== Liver metabolites of male C57BL/6J mice across cellulose, inulin, restricted-feeding and regular diets (negative-mode LC-MS) ==

Young male C57BL/6J mice spent two weeks on one of six regimens. The groups were the standard AIN-93G diet ad libitum, the same diet eaten only during a 2-h nighttime window as a caloric-restriction model, and diets in which 30% of the macronutrients were replaced by cellulose or by inulin, each in an original and a modified formulation. Cellulose is an indigestible, largely unfermented fiber, while inulin is a fructan that gut bacteria ferment. Liver extracts were profiled by untargeted reverse-phase LC-MS in negative mode.

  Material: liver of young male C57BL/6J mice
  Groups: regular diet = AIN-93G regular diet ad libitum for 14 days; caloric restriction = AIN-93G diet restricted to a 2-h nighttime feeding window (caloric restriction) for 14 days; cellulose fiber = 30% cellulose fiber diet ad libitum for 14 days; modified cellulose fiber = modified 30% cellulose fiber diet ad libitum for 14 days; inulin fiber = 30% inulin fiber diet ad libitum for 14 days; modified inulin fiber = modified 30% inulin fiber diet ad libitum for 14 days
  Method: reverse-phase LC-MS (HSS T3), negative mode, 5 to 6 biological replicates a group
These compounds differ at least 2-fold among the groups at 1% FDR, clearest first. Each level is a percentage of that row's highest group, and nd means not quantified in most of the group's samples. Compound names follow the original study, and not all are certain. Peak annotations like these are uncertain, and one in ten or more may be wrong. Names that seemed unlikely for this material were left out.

  Indoxyl sulfate [regular diet = 75, caloric restriction = 100, cellulose fiber = 83, modified cellulose fiber = 89, inulin fiber = 17, modified inulin fiber = 11]
  Lysine [regular diet = 9, caloric restriction = 27, cellulose fiber = 8, modified cellulose fiber = 100, inulin fiber = 27, modified inulin fiber = 8]
  N-Acetylarginine [regular diet = 23, caloric restriction = 74, cellulose fiber = 10, modified cellulose fiber = 100, inulin fiber = 73, modified inulin fiber = 24]
  Hypotaurine [regular diet = 26, caloric restriction = 100, cellulose fiber = 5, modified cellulose fiber = 79, inulin fiber = 21, modified inulin fiber = 20]
  Glycerophosphoglycerol [regular diet = 18, caloric restriction = 100, cellulose fiber = 27, modified cellulose fiber = 12, inulin fiber = 11, modified inulin fiber = 12]
  Cer 18:1;O2/24:1 [regular diet = 38, caloric restriction = 41, cellulose fiber = 100, modified cellulose fiber = 10, inulin fiber = 10, modified inulin fiber = 33]
  Cer 18:1;O2/22:1 [regular diet = 44, caloric restriction = 59, cellulose fiber = 100, modified cellulose fiber = 20, inulin fiber = 6, modified inulin fiber = 46]
  LPG 16:0 [regular diet = 23, caloric restriction = 100, cellulose fiber = 46, modified cellulose fiber = 30, inulin fiber = 16, modified inulin fiber = 31]
  N6-Acetyllysine [regular diet = 30, caloric restriction = 47, cellulose fiber = 23, modified cellulose fiber = 100, inulin fiber = 75, modified inulin fiber = 56]
  Citrulline [regular diet = 8, caloric restriction = 15, cellulose fiber = 9, modified cellulose fiber = 100, inulin fiber = 10, modified inulin fiber = 11]
  PE 16:0_18:1 [regular diet = 61, caloric restriction = 100, cellulose fiber = 68, modified cellulose fiber = 40, inulin fiber = 17, modified inulin fiber = 51]
  Cer 18:1;O2/16:0 [regular diet = 48, caloric restriction = 74, cellulose fiber = 100, modified cellulose fiber = 42, inulin fiber = 27, modified inulin fiber = 55]
  LPI 18:2 [regular diet = 21, caloric restriction = 14, cellulose fiber = 56, modified cellulose fiber = 100, inulin fiber = 63, modified inulin fiber = 59]
  4-Guanidinobutanoic acid [regular diet = 49, caloric restriction = 60, cellulose fiber = 26, modified cellulose fiber = 49, inulin fiber = 100, modified inulin fiber = 76]
  Glutaric acid [regular diet = 62, caloric restriction = 95, cellulose fiber = 31, modified cellulose fiber = 100, inulin fiber = 87, modified inulin fiber = 51]
  LPE 16:1 [regular diet = 50, caloric restriction = 100, cellulose fiber = 42, modified cellulose fiber = 59, inulin fiber = 22, modified inulin fiber = 46]
  LPG 18:1 [regular diet = 36, caloric restriction = 100, cellulose fiber = 69, modified cellulose fiber = 74, inulin fiber = 22, modified inulin fiber = 35]
  Phe-Thr [regular diet = 29, caloric restriction = 47, cellulose fiber = 100, modified cellulose fiber = 64, inulin fiber = 22, modified inulin fiber = 29]
  Ile-Ile [regular diet = 100, caloric restriction = 41, cellulose fiber = 62, modified cellulose fiber = 22, inulin fiber = 31, modified inulin fiber = 61]
  N-Acetyltaurine [regular diet = 48, caloric restriction = 43, cellulose fiber = 33, modified cellulose fiber = 59, inulin fiber = 100, modified inulin fiber = 92]
  2-Oxoadipic acid [regular diet = 52, caloric restriction = 100, cellulose fiber = 24, modified cellulose fiber = 67, inulin fiber = 51, modified inulin fiber = 50]
  Uric acid [regular diet = 64, caloric restriction = 38, cellulose fiber = 68, modified cellulose fiber = 100, inulin fiber = 92, modified inulin fiber = 86]
  CAR 18:2 [regular diet = 19, caloric restriction = 18, cellulose fiber = 41, modified cellulose fiber = 28, inulin fiber = 51, modified inulin fiber = 100]
  MG 18:1 [regular diet = 43, caloric restriction = 100, cellulose fiber = 70, modified cellulose fiber = 69, inulin fiber = 22, modified inulin fiber = 35]
  Pro-Pro [regular diet = 51, caloric restriction = 61, cellulose fiber = 25, modified cellulose fiber = 100, inulin fiber = 40, modified inulin fiber = 45]
  LPC 20:5 [regular diet = 26, caloric restriction = 100, cellulose fiber = 22, modified cellulose fiber = 38, inulin fiber = 23, modified inulin fiber = 35]
  NADP+ [regular diet = 55, caloric restriction = 33, cellulose fiber = 77, modified cellulose fiber = 100, inulin fiber = 91, modified inulin fiber = 83]
  Taurocholic acid [regular diet = 50, caloric restriction = 36, cellulose fiber = 85, modified cellulose fiber = 100, inulin fiber = 98, modified inulin fiber = 88]
  UDP-glucose [regular diet = 56, caloric restriction = 100, cellulose fiber = 65, modified cellulose fiber = 24, inulin fiber = 46, modified inulin fiber = 48]
  LPI 16:0 [regular diet = 68, caloric restriction = 80, cellulose fiber = 82, modified cellulose fiber = 100, inulin fiber = 33, modified inulin fiber = 68]
  LPC 15:0 [regular diet = 52, caloric restriction = 43, cellulose fiber = 76, modified cellulose fiber = 100, inulin fiber = 85, modified inulin fiber = 86]
  N-Acetylasparagine [regular diet = 64, caloric restriction = 73, cellulose fiber = 46, modified cellulose fiber = 100, inulin fiber = 92, modified inulin fiber = 77]
  LPG 18:2 [regular diet = 37, caloric restriction = 100, cellulose fiber = 95, modified cellulose fiber = 85, inulin fiber = 55, modified inulin fiber = 55]
  PC 18:0_18:1 [regular diet = 68, caloric restriction = 100, cellulose fiber = 97, modified cellulose fiber = 71, inulin fiber = 44, modified inulin fiber = 75]
  Glucosamine 6-phosphate [regular diet = 88, caloric restriction = 90, cellulose fiber = 48, modified cellulose fiber = 100, inulin fiber = 94, modified inulin fiber = 81]
  Glycerophosphoethanolamine [regular diet = 59, caloric restriction = 100, cellulose fiber = 64, modified cellulose fiber = 51, inulin fiber = 49, modified inulin fiber = 53]
  Linoleic acid [regular diet = 33, caloric restriction = 36, cellulose fiber = 79, modified cellulose fiber = 100, inulin fiber = 59, modified inulin fiber = 57]
  N-Lactoylleucine [regular diet = 82, caloric restriction = 100, cellulose fiber = 68, modified cellulose fiber = 83, inulin fiber = 76, modified inulin fiber = 48]
  Pyridoxal 5'-phosphate [regular diet = 38, caloric restriction = 46, cellulose fiber = 56, modified cellulose fiber = 100, inulin fiber = 54, modified inulin fiber = 35]
  SM 18:1;O2/18:0 [regular diet = 53, caloric restriction = 50, cellulose fiber = 100, modified cellulose fiber = 52, inulin fiber = 53, modified inulin fiber = 77]
  Xanthosine [regular diet = 57, caloric restriction = 40, cellulose fiber = 50, modified cellulose fiber = 100, inulin fiber = 63, modified inulin fiber = 55]
  CAR 18:0 [regular diet = 44, caloric restriction = 43, cellulose fiber = 64, modified cellulose fiber = 73, inulin fiber = 76, modified inulin fiber = 100]
  p-Cresol sulfate [regular diet = 57, caloric restriction = 74, cellulose fiber = 47, modified cellulose fiber = 59, inulin fiber = 100, modified inulin fiber = 51]
  Deoxyinosine [regular diet = 100, caloric restriction = 46, cellulose fiber = 86, modified cellulose fiber = 99, inulin fiber = 72, modified inulin fiber = 79]

Indoxyl sulfate, which the liver makes from indole produced by gut bacteria from tryptophan, is much lower in both inulin groups than in the other four. Lysine, citrulline and N-acetylarginine all peak in the modified cellulose diet. Several ceramides peak in the original cellulose diet.